# Energy metabolites in Giardiavirus-infected Giardia duodenalis WB trophozoites

Giardiavirus, a double-stranded RNA virus that replicates persistently in Giardia, was introduced in the laboratory into the virus-free WB isolate of Giardia duodenalis. The infected trophozoites were grown axenically in TYI-S-33 medium and harvested in log phase. A targeted LC-MS/MS panel covering glycolysis, the pentose phosphate pathway, nucleotides and amino acids was then measured.

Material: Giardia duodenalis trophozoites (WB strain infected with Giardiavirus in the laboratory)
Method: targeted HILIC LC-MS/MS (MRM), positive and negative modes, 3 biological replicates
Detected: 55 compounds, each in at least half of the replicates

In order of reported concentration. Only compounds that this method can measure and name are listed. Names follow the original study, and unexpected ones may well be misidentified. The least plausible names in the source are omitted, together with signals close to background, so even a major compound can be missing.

6-Phosphogluconic acid; Lysine; Ornithine; Serine; Alanine; Leucine; Threonine; Citrulline; Tyrosine; Sedoheptulose 7-phosphate; Glutamic acid; GTP; Aspartic acid; IMP; ATP; 3-Phosphoglyceric acid; Gluconic acid; Asparagine; AMP; Ribose 5-phosphate; Glucose 6-phosphate; ADP; GDP; Erythrose 4-phosphate; Citric acid; Fructose 6-phosphate; Glutamine; Adenine; Uracil.
Cystine; NAD+; Phosphoenolpyruvic acid; 2-Oxoglutaric acid; Acetyl-CoA; Glycerol 3-phosphate; Dihydroxyacetone phosphate; Glyceric acid; Succinic acid; Glycolic acid; UMP; Fructose 1,6-bisphosphate; 2-Hydroxyglutaric acid; Arginine; Fumaric acid: found in 2 of 3; Argininosuccinic acid; FMN; Guanosine; dCMP; Pyruvic acid; dAMP; UDP-N-acetylglucosamine; dTMP; cAMP; Isocitric acid: found in 2 of 3; Inosine.

6-Phosphogluconic acid, an intermediate of the oxidative pentose phosphate branch, is the most abundant compound here, ahead of lysine and the other amino acids. Citrulline and ornithine are high while arginine is low, consistent with the parasite's arginine dihydrolase pathway.